## Wax ester composition after 24 h of hypoxia in early-log bleached Euglena gracilis SM-ZK

SM-ZK is a streptomycin-bleached Euglena gracilis strain lacking functional chloroplasts. Its 2-day cultures were made hypoxic by stopping agitation for 24 hours, which triggers fermentation of paramylon to wax esters, and were compared with aerated cultures of the same age. The lipophilic fraction was profiled by gas chromatography-mass spectrometry, and wax esters are named by the combined carbon number of acid and alcohol.

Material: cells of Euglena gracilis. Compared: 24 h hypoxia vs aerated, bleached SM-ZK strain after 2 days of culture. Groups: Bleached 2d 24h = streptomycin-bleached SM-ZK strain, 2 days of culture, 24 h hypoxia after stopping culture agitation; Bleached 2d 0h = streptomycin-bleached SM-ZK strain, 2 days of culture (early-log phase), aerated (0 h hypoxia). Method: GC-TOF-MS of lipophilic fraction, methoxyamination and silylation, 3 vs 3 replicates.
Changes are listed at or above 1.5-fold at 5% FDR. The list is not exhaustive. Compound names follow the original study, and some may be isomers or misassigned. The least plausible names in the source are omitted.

Of 11 compounds tested, 1 was higher and 5 lower in “Bleached 2d 24h” than in “Bleached 2d 0h”.

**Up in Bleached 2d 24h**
Compound	Fold	Consistent replicates
WE 25:0	9.2x	3/3

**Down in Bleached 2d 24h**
Molecule	Fold	Consistent replicates
WE 33:0	20x	3/3
WE 34:0	7.4x	3/3
WE 32:0	2.8x	3/3
WE 30:0	2.3x	3/3
WE 28:0	1.8x	3/3

WE 25:0 rises in relative level while the longer species WE 28:0, 30:0, 32:0, 33:0 and 34:0 fall. Because total wax ester increases with fermentation and these are relative levels, falling species need not have declined in amount.